Title: TG 18:1_18:2_20:1

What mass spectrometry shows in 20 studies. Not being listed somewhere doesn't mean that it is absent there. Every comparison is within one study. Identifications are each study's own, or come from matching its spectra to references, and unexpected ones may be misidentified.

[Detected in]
• shoot (Arabidopsis thaliana) — 2 studies
• heart (Mus musculus) — 2 studies
• liver (Mus musculus) — 2 studies
• seed (Coffea arabica) — 1 study
• kidney marrow (Danio rerio) — 1 study
• gingiva (Homo sapiens) — 1 study
• blood plasma (Homo sapiens) — 1 study
• cerebral cortex (Homo sapiens) — 1 study
• gastrocnemius muscle (Mus musculus) — 1 study
• skin wound (Mus musculus) — 1 study
• blood plasma (Mus musculus) — 1 study
• colon (Mus musculus) — 1 study
• milk (Mus musculus) — 1 study
• colon contents (Mus musculus) — 1 study
• colon contents (Mus musculus with Trichinella spiralis) — 1 study
• backfat (Sus scrofa) — 1 study
• liver (Sus scrofa) — 1 study

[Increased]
• interscapular brown adipose tissue of mice | high-MUFA diet vs low-fat diet, both at room temperature | 2.6× (n=5)
• shoots of 14-day-old Arabidopsis thaliana seedlings grown in vitro | 30 ng/ml tunicamycin vs 0.003% DMSO mock, ire1a ire1b double mutant | 3.1× (n=6)
• shoots of 14-day-old Arabidopsis thaliana seedlings grown in vitro | 100 ng/ml tunicamycin vs 0.01% DMSO mock, ire1a ire1b double mutant | 9× (n=6)
• shoots of 14-day-old Arabidopsis thaliana seedlings grown in vitro | ire1a ire1b double mutant vs wild type, both on 30 ng/ml tunicamycin | 2.5× (n=6)
• shoots of 14-day-old Arabidopsis thaliana seedlings grown in vitro | ire1a ire1b double mutant vs wild type, both on 100 ng/ml tunicamycin | 13× (n=6)
• shoots of 14-day-old Arabidopsis thaliana seedlings grown in vitro | tunicamycin (100 ng/ml) vs DMSO, ire1a ire1b double mutant | 5.4× (n=6)
• shoots of 14-day-old Arabidopsis thaliana seedlings grown in vitro | ire1a ire1b double mutant vs wild type, both on tunicamycin | 3.6× (n=6)

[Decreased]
• shoots of 14-day-old Arabidopsis thaliana seedlings grown in vitro | IRE1A-complemented vs ire1a ire1b double mutant, both on tunicamycin | 2.5× (n=6)
• shoots of 14-day-old Arabidopsis thaliana seedlings grown in vitro | IRE1B-complemented vs ire1a ire1b double mutant, both on tunicamycin | 2.5× (n=6)